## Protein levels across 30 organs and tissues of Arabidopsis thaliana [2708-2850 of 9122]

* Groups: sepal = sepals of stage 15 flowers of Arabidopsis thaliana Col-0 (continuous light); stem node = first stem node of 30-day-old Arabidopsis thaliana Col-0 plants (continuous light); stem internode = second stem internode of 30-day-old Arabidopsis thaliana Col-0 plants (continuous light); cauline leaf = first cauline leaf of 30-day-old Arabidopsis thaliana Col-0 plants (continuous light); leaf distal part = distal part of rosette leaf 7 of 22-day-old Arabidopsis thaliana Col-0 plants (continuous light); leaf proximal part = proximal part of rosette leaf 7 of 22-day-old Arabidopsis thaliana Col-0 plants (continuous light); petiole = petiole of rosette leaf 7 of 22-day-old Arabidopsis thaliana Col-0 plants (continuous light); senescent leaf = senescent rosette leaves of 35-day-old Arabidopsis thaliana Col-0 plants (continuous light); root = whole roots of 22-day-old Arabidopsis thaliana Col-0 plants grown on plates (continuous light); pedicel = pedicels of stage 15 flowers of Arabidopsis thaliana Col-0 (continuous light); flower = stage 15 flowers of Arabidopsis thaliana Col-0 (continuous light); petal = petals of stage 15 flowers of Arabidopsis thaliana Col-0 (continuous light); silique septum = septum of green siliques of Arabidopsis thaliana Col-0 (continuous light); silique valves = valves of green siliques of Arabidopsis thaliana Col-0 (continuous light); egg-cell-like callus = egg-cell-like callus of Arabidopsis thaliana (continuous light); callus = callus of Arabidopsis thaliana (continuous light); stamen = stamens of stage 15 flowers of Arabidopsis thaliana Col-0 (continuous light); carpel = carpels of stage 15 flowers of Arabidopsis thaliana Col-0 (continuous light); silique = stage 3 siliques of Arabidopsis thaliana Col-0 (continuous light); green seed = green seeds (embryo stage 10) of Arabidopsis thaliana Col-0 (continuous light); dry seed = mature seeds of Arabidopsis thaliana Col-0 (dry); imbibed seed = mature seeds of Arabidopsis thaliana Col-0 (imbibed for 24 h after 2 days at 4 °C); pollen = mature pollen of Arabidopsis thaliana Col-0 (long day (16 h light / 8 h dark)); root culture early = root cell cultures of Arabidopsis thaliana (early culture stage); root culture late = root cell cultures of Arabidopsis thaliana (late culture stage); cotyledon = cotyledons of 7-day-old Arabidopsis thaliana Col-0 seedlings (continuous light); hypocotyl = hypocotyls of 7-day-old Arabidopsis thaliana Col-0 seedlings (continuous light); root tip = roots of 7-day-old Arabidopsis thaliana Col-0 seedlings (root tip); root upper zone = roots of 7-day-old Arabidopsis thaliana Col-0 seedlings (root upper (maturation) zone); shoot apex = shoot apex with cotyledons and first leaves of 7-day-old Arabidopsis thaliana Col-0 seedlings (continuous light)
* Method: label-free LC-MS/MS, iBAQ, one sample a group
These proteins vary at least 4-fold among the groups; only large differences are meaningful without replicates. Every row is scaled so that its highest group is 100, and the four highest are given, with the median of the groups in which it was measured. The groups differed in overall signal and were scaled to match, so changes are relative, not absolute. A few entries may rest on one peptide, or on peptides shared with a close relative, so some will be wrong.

* P4H5 (Prolyl 4-hydroxylase 5)	root tip (100), root upper zone (97), root (64), green seed (53), median of 30 (19)
* DHNAT1 (1,4-dihydroxy-2-naphthoyl-CoA thioesterase 1)	silique septum (100), green seed (61), senescent leaf (57), dry seed (54), median of 30 (14)
* SYT2 (Synaptotagmin-2)	pollen (100), stamen (16), flower (3), silique septum (1), median of 23 (<1)
* At1g76140 (Prolyl endopeptidase)	pollen (100), root upper zone (61), senescent leaf (49), cotyledon (47), median of 30 (26)
* LIGB (Extradiol ring-cleavage dioxygenase)	pollen (100), stem node (72), stem internode (64), root (48), median of 30 (6)
* DIR14 (Dirigent protein 14)	root tip (100), root upper zone (74), root (74), petiole (17), median of 30 (4)
* TUBB8 (Tubulin beta-8 chain)	stem internode (100), stem node (97), egg-cell-like callus (30), hypocotyl (22), median of 30 (8)
* At4g29700 (Uncharacterized protein)	senescent leaf (100), petal (68), stamen (65), flower (59), median of 30 (13)
* GC1 (Epimerase family protein SDR39U1 homolog, chloroplastic)	senescent leaf (100), cauline leaf (98), leaf proximal part (90), cotyledon (87), median of 30 (11)
* RABG3A (Ras-related protein RABG3a)	pollen (100), silique valves (54), stamen (53), sepal (53), median of 30 (27)
* RPL10A (Large ribosomal subunit protein uL16z)	pollen (100), stem node (37), root upper zone (34), root culture early (33), median of 30 (10)
* SDH2-2 (Succinate dehydrogenase [ubiquinone] iron-sulfur subunit 2, mitochondrial)	pollen (100), silique valves (31), stamen (30), senescent leaf (22), median of 30 (10)
* PER38 (Peroxidase 38)	callus (100), root culture late (94), root (41), root culture early (26), median of 24 (<1)
* HST (Shikimate O-hydroxycinnamoyltransferase)	stem internode (100), stem node (86), cotyledon (63), green seed (49), median of 30 (21)
* At1g26690 (Transmembrane emp24 domain-containing protein p24delta9)	pollen (100), dry seed (62), imbibed seed (58), petal (53), median of 30 (12)
* EMB86 (Alanine--tRNA ligase, chloroplastic/mitochondrial)	cotyledon (100), leaf proximal part (74), leaf distal part (71), shoot apex (60), median of 30 (9)
* At5g20060 (Alpha/beta-Hydrolases superfamily protein)	pollen (100), leaf proximal part (83), leaf distal part (68), cotyledon (66), median of 30 (33)
* At5g58490 (NAD-dependent epimerase/dehydratase domain-containing protein)	imbibed seed (100), dry seed (68), cotyledon (59), senescent leaf (54), median of 30 (31)
* PER52 (Peroxidase 52)	silique septum (100), senescent leaf (50), cauline leaf (37), sepal (27), median of 30 (5)
* C50 (Chaperone protein dnaJ 50)	pollen (100), green seed (37), stamen (25), flower (18), median of 30 (6)
* AT5G59613	stamen (100), pollen (94), silique valves (76), root tip (72), median of 30 (41)
* CPRD49 (GDSL esterase/lipase CPRD49)	pollen (100), petal (41), stamen (37), hypocotyl (28), median of 30 (7)
* PEX11D (Peroxisomal membrane protein 11D)	cotyledon (100), sepal (66), leaf proximal part (66), silique valves (65), median of 30 (18)
* RPL35D (Large ribosomal subunit protein uL29w)	pollen (100), root culture early (48), silique (47), carpel (42), median of 30 (11)
* UBP14 (Ubiquitin carboxyl-terminal hydrolase 14)	imbibed seed (100), pollen (93), dry seed (89), egg-cell-like callus (74), median of 30 (32)
* At3g02770 (Putative 4-hydroxy-4-methyl-2-oxoglutarate aldolase 1)	callus (100), leaf proximal part (75), dry seed (50), imbibed seed (48), median of 30 (18)
* G6PD6 (Glucose-6-phosphate 1-dehydrogenase 6, cytoplasmic)	pollen (100), green seed (91), root (75), root culture late (64), median of 30 (38)
* At2g32240 (At2g32240/F22D22.1)	sepal (100), senescent leaf (98), root tip (96), stem node (79), median of 30 (37)
* At3g54240 (Hydrolase)	pollen (100), stamen (14), flower (2), petal (2), median of 17 (<1)
* ISPD (2-C-methyl-D-erythritol 4-phosphate cytidylyltransferase, chloroplastic)	cotyledon (100), leaf proximal part (78), cauline leaf (68), leaf distal part (67), median of 30 (25)
* PNSB5 (Photosynthetic NDH subunit of subcomplex B 5, chloroplastic)	cotyledon (100), leaf proximal part (58), cauline leaf (49), shoot apex (43), median of 23 (5)
* emb2734	cotyledon (100), leaf distal part (91), shoot apex (87), leaf proximal part (82), median of 30 (45)
* At1g18980 (Germin-like protein subfamily T member 2)	root upper zone (100), root (98), root tip (38), hypocotyl (25), median of 25 (2)
* AKR4C10 (Aldo-keto reductase family 4 member C10)	pollen (100), silique valves (79), sepal (71), root culture early (61), median of 30 (26)
* LTP8 (Non-specific lipid-transfer protein 8)	dry seed (100), imbibed seed (25), green seed (9), root (1), median of 10 (<1)
* AT3G24200	imbibed seed (100), dry seed (58), root culture early (36), callus (35), median of 30 (16)
* LSM3B (Sm-like protein LSM3B)	egg-cell-like callus (100), root culture late (65), carpel (63), dry seed (61), median of 30 (38)
* At1g48750 ((thale cress) hypothetical protein)	egg-cell-like callus (100), pedicel (49), stem node (28), stem internode (18), median of 27 (5)
* GRXS15 (Monothiol glutaredoxin-S15, mitochondrial)	pollen (100), dry seed (90), silique septum (68), root culture early (61), median of 30 (22)
* FAH (Fumarylacetoacetase)	silique septum (100), silique valves (97), senescent leaf (94), sepal (72), median of 30 (39)
* SDR4 (Short-chain dehydrogenase reductase 4)	root upper zone (100), root tip (76), root (64), callus (8), median of 25 (<1)
* At1g48610 (Putative DNA-binding protein At1g48610)	dry seed (100), silique septum (93), callus (85), silique valves (75), median of 30 (40)
* At1g77540 (Acetyltransferase At1g77540)	pollen (100), dry seed (30), imbibed seed (23), stamen (17), median of 30 (8)
* GSTF7 (Glutathione S-transferase F7)	senescent leaf (100), egg-cell-like callus (72), leaf proximal part (67), cauline leaf (38), median of 30 (4)
* At4g29480 ((thale cress) hypothetical protein)	pollen (100), cauline leaf (84), root culture late (79), egg-cell-like callus (66), median of 30 (40)
* At1g73110 (Ribulose bisphosphate carboxylase/oxygenase activase, chloroplastic)	cotyledon (100), shoot apex (45), cauline leaf (44), leaf proximal part (38), median of 30 (3)
* REN1 (Rho GTPase-activating protein REN1)	pollen (100), stamen (13), flower (2), petal (2), median of 28 (<1)
* GNAT8 (GCN5-related N-acetyltransferase 8)	egg-cell-like callus (100), root culture early (87), dry seed (84), root culture late (78), median of 30 (34)
* CCR1 (Cinnamoyl-CoA reductase 1)	stem internode (100), stem node (91), silique valves (73), silique septum (71), median of 30 (32)
* ATS3B (Embryo-specific protein ATS3B)	imbibed seed (100), dry seed (88), pollen (40), senescent leaf (32), median of 30 (10)
* AT14A	petiole (100), hypocotyl (73), leaf distal part (45), leaf proximal part (20), median of 30 (<1)
* YCF37	cotyledon (100), cauline leaf (81), silique valves (80), leaf distal part (72), median of 25 (17)
* CYTB5-B (Cytochrome b5 isoform B)	petal (100), pedicel (95), stem node (95), stem internode (82), median of 30 (33)
* At5g35170 (Adenylate kinase 5, chloroplastic)	cauline leaf (100), cotyledon (82), sepal (74), leaf proximal part (74), median of 30 (9)
* At1g79010 (NADH dehydrogenase [ubiquinone] iron-sulfur protein 8-A, mitochondrial)	pollen (100), root culture late (53), stamen (47), sepal (43), median of 30 (25)
* RPL7AA (Large ribosomal subunit protein eL8z)	pollen (100), root upper zone (86), green seed (81), carpel (63), median of 30 (40)
* ASE2 (Amidophosphoribosyltransferase 2, chloroplastic)	cotyledon (100), leaf distal part (66), cauline leaf (62), shoot apex (60), median of 30 (31)
* At3g55180 (Serine aminopeptidase S33 domain-containing protein)	pollen (100), stamen (17), flower (2), cotyledon (2), median of 23 (<1)
* AGD10 (ADP-ribosylation factor GTPase-activating protein AGD10)	pollen (100), stamen (9), flower (2), petal (2), median of 23 (<1)
* ABC1K7 (Protein ACTIVITY OF BC1 COMPLEX KINASE 7, chloroplastic)	silique valves (100), silique septum (37), sepal (35), senescent leaf (31), median of 30 (5)
* AT5G46940	pollen (100), stamen (20), flower (3), petal (3), median of 8 (2)
* PROC1 (Pyrroline-5-carboxylate reductase)	leaf proximal part (100), pollen (82), callus (55), stamen (52), median of 30 (37)
* DJ1D (Protein DJ-1 homolog D)	cotyledon (100), cauline leaf (91), imbibed seed (78), sepal (72), median of 30 (51)
* emb2742	green seed (100), root culture early (43), root tip (25), shoot apex (20), median of 30 (9)
* APSR1 (Protein ALTERED PHOSPHATE STARVATION RESPONSE 1)	pollen (100), stamen (13), petal (5), pedicel (4), median of 30 (2)
* At3g03070 (NADH dehydrogenase [ubiquinone] iron-sulfur protein 6, mitochondrial)	pollen (100), stamen (44), silique septum (33), petal (29), median of 30 (16)
* At2g25830 (Probable transcriptional regulatory protein At2g25830)	leaf proximal part (100), cotyledon (70), leaf distal part (60), cauline leaf (57), median of 30 (11)
* At3g28580 (AAA-ATPase At3g28580)	egg-cell-like callus (100), root culture late (60), callus (31), imbibed seed (9), median of 29 (<1)
* KOR (Endoglucanase 25)	stem internode (100), stem node (73), leaf proximal part (41), pedicel (38), median of 30 (18)
* At5g24460 (Uncharacterized protein)	cauline leaf (100), cotyledon (94), silique valves (56), shoot apex (56), median of 30 (10)
* RBG3 (Glycine-rich RNA-binding protein 3, mitochondrial)	root tip (100), root culture early (96), callus (67), egg-cell-like callus (58), median of 30 (16)
* PSAT2 (Phosphoserine aminotransferase 2, chloroplastic)	pollen (100), root tip (42), stem internode (41), stem node (35), median of 30 (19)
* AHA3 (ATPase 3, plasma membrane-type)	sepal (100), silique septum (73), petal (64), silique valves (57), median of 30 (23)
* PDF1B (Peptide deformylase 1B, chloroplastic/mitochondrial)	cotyledon (100), shoot apex (75), leaf distal part (64), leaf proximal part (54), median of 30 (6)
* BCA5 (Beta carbonic anhydrase 5, chloroplastic)	pollen (100), stamen (68), petal (59), cotyledon (54), median of 30 (24)
* TGG4 (Myrosinase 4)	root tip (100), root (97), root upper zone (78), callus (7), median of 29 (<1)
* MSRA1 (Peptide methionine sulfoxide reductase A1)	pollen (100), dry seed (44), stem internode (21), senescent leaf (20), median of 30 (8)
* SKS1 (Monocopper oxidase-like protein SKS1)	dry seed (100), imbibed seed (87), egg-cell-like callus (71), green seed (61), median of 30 (10)
* GLP9 (Germin-like protein subfamily 1 member 8)	root upper zone (100), root (50), senescent leaf (28), egg-cell-like callus (26), median of 20 (2)
* FATA2 (Oleoyl-acyl carrier protein thioesterase 2, chloroplastic)	green seed (100), root culture late (41), root culture early (40), shoot apex (19), median of 30 (11)
* RPL10AB (Large ribosomal subunit protein uL1y)	dry seed (100), pollen (95), silique (53), pedicel (53), median of 30 (25)
* PRMT11 (Protein arginine N-methyltransferase 1.1)	root culture early (100), callus (56), egg-cell-like callus (41), root culture late (39), median of 30 (16)
* At3g14920 (Peptide N-acetyl-beta-D-glucosaminyl asparaginase amidase A N-terminal domain-containing protein)	imbibed seed (100), dry seed (84), silique valves (52), senescent leaf (49), median of 30 (16)
* BGLU40 (Beta-glucosidase 40)	silique septum (100), silique valves (85), imbibed seed (79), dry seed (77), median of 30 (21)
* PAP29 (Probable inactive purple acid phosphatase 29)	green seed (100), dry seed (68), imbibed seed (54), silique septum (42), median of 30 (11)
* At4g12890 (At4g12890)	green seed (100), carpel (86), silique (41), flower (33), median of 26 (<1)
* MPK6 (Mitogen-activated protein kinase 6)	pollen (100), senescent leaf (42), stamen (35), egg-cell-like callus (35), median of 30 (25)
* At5g04600 ((thale cress) hypothetical protein)	root culture early (100), root culture late (50), root upper zone (37), root tip (32), median of 28 (6)
* EXPA25 (Expansin-A25)	green seed (100), silique (42), imbibed seed (12), dry seed (9), median of 22 (<1)
* VHA-F (V-type proton ATPase subunit F)	silique valves (100), leaf distal part (94), senescent leaf (83), pollen (82), median of 30 (32)
* At4g25315 (Uncharacterized protein)	silique septum (100), petiole (62), stem internode (57), leaf distal part (38), median of 27 (1)
* At5g18920 (CHCH domain-containing protein)	pollen (100), dry seed (20), pedicel (12), silique (11), median of 26 (4)
* CRWN1 (Protein CROWDED NUCLEI 1)	pollen (100), stamen (50), dry seed (48), petal (43), median of 30 (19)
* GATB (Glutamyl-tRNA(Gln) amidotransferase subunit B, chloroplastic/mitochondrial)	cotyledon (100), leaf proximal part (78), leaf distal part (74), shoot apex (67), median of 30 (14)
* XTH3 (Xyloglucan endotransglucosylase/hydrolase protein 3)	pollen (100), silique septum (41), stamen (16), silique valves (9), median of 18 (<1)
* At3g02220 (Small acidic-like protein)	green seed (100), dry seed (27), root culture early (21), callus (10), median of 30 (3)
* PLP1 (Patatin-like protein 1)	root (100), root tip (69), root upper zone (69), hypocotyl (20), median of 26 (<1)
* DFRA (Dihydroflavonol 4-reductase)	senescent leaf (100), silique (24), petiole (14), root upper zone (12), median of 28 (<1)
* At3g55290 ((thale cress) hypothetical protein)	stamen (100), petal (79), sepal (52), flower (49), median of 28 (3)
* At5g13030 (Selenoprotein O)	cotyledon (100), leaf distal part (76), cauline leaf (71), leaf proximal part (68), median of 30 (32)
* CAR10 (Protein C2-DOMAIN ABA-RELATED 10)	pollen (100), senescent leaf (36), silique septum (26), stamen (24), median of 30 (10)
* MES10 (Methylesterase 10)	hypocotyl (100), petiole (71), stem internode (69), green seed (62), median of 30 (30)
* At5g59870 (Probable histone H2A.7)	green seed (100), callus (89), egg-cell-like callus (82), imbibed seed (72), median of 30 (33)
* PRR2 (Pinoresinol reductase 2)	egg-cell-like callus (100), root upper zone (70), root (68), root culture late (68), median of 27 (<1)
* FLA14 (Fasciclin-like arabinogalactan protein 14)	pollen (100), stamen (41), flower (9), petal (9), median of 12 (2)
* At2g24280 (Alpha/beta-Hydrolases superfamily protein)	senescent leaf (100), silique valves (84), silique septum (73), cauline leaf (62), median of 30 (14)
* At2g40290 (Eukaryotic translation initiation factor 2 subunit alpha homolog)	pollen (100), root culture early (86), cotyledon (73), shoot apex (65), median of 30 (44)
* TMN8 (Transmembrane 9 superfamily member 8)	pollen (100), green seed (52), root culture early (45), stamen (37), median of 30 (18)
* IPMS2 (2-isopropylmalate synthase 2, chloroplastic)	cotyledon (100), imbibed seed (77), dry seed (67), leaf distal part (65), median of 30 (22)
* At3g26770 (Alcohol dehydrogenase-like protein)	callus (100), imbibed seed (86), root culture late (76), dry seed (35), median of 30 (<1)
* ABCI7 (Protein ABCI7, chloroplastic)	cotyledon (100), leaf proximal part (85), leaf distal part (75), shoot apex (65), median of 30 (15)
* ARAC1 (Rac-like GTP-binding protein ARAC1)	pollen (100), stamen (29), flower (11), petal (10), median of 29 (3)
* At2g25950 (PITH domain protein (DUF1000))	dry seed (100), pollen (52), imbibed seed (49), green seed (45), median of 30 (12)
* AT5G22460	dry seed (100), imbibed seed (94), stem internode (34), stem node (31), median of 30 (7)
* ISPE (4-diphosphocytidyl-2-C-methyl-D-erythritol kinase, chloroplastic)	cauline leaf (100), shoot apex (65), cotyledon (62), silique valves (55), median of 30 (10)
* 4CLL5 (Peroxisomal OPC-8:0-CoA ligase 1)	senescent leaf (100), silique septum (94), silique valves (63), cauline leaf (55), median of 30 (12)
* HSP15.7 (15.7 kDa heat shock protein, peroxisomal)	imbibed seed (100), dry seed (80), pollen (6), egg-cell-like callus (1), median of 30 (<1)
* MIOX5 (Inositol oxygenase 5)	pollen (100), stamen (13), flower (3), petal (2), median of 19 (<1)
* At3g13020 (HAT transposon superfamily protein)	imbibed seed (100), dry seed (6), green seed (3), egg-cell-like callus (<1), median of 23 (<1)
* SEC221 (25.3 kDa vesicle transport protein SEC22-1)	pollen (100), dry seed (39), imbibed seed (37), egg-cell-like callus (34), median of 30 (22)
* HIT4 (Protein HEAT INTOLERANT 4)	root culture late (100), root culture early (79), callus (39), egg-cell-like callus (34), median of 30 (23)
* At5g18550 (Zinc finger CCCH domain-containing protein 58)	pollen (100), stamen (20), stem node (15), silique septum (14), median of 30 (7)
* FLA15 (Fasciclin-like arabinogalactan protein 15)	green seed (100), dry seed (82), silique valves (76), silique septum (68), median of 30 (14)
* At3g21140 (Pyridoxamine 5'-phosphate oxidase family protein)	root culture late (100), root culture early (93), egg-cell-like callus (77), callus (55), median of 30 (16)
* ACX2 (Acyl-coenzyme A oxidase 2, peroxisomal)	pollen (100), stamen (67), petal (38), silique valves (37), median of 30 (17)
* TRX2 (Thioredoxin H2)	root culture early (100), root culture late (87), root tip (75), root upper zone (73), median of 30 (47)
* FTSZ1 (Cell division protein FtsZ homolog 1, chloroplastic)	cotyledon (100), shoot apex (67), pedicel (67), leaf distal part (67), median of 30 (33)
* CTF2B	senescent leaf (100), silique septum (37), cauline leaf (31), leaf proximal part (29), median of 30 (3)
* SPDSYN2 (Spermidine synthase 2)	cotyledon (100), root (79), root culture early (79), leaf distal part (73), median of 30 (44)
* ARD1 (Acireductone dioxygenase 1)	callus (100), root culture late (66), pollen (1), leaf distal part (1), median of 30 (<1)
* ndhF (NAD(P)H-quinone oxidoreductase subunit 5, chloroplastic)	leaf proximal part (100), cotyledon (89), cauline leaf (70), leaf distal part (55), median of 30 (2)
* GAE3 (UDP-glucuronate 4-epimerase 3)	pollen (100), stamen (18), flower (4), root tip (3), median of 27 (<1)
* HSP70-16 (Heat shock 70 kDa protein 16)	pollen (100), root culture early (29), egg-cell-like callus (25), root tip (25), median of 30 (15)
* SSL5 (Protein STRICTOSIDINE SYNTHASE-LIKE 5)	senescent leaf (100), silique valves (66), dry seed (59), silique septum (50), median of 30 (13)
* At2g44540 (Endoglucanase 12)	green seed (100), pollen (68), stamen (15), silique (6), median of 23 (<1)
* GH3.6 (Indole-3-acetic acid-amido synthetase GH3.6)	callus (100), hypocotyl (33), root culture late (23), root culture early (21), median of 30 (2)
* AAC3 (ADP,ATP carrier protein 3, mitochondrial)	imbibed seed (100), senescent leaf (55), dry seed (55), callus (26), median of 30 (4)
* At1g71480 (Nuclear transport factor 2 (NTF2) family protein)	cotyledon (100), cauline leaf (53), hypocotyl (38), silique valves (36), median of 28 (11)
* RGGB (RGG repeats nuclear RNA binding protein B)	pollen (100), stem internode (69), shoot apex (68), green seed (64), median of 30 (43)
* PER71 (Peroxidase 71)	root upper zone (100), hypocotyl (81), silique septum (57), carpel (42), median of 29 (15)
* At4g17560 (Large ribosomal subunit protein bL19cz)	cotyledon (100), shoot apex (80), leaf distal part (64), leaf proximal part (35), median of 29 (4)
* At2g34740 (Probable protein phosphatase 2C 28)	dry seed (100), imbibed seed (62), cotyledon (5), callus (4), median of 25 (<1)
* RABA1H (Ras-related protein RABA1h)	pollen (100), stamen (12), flower (2), petal (2), median of 23 (<1)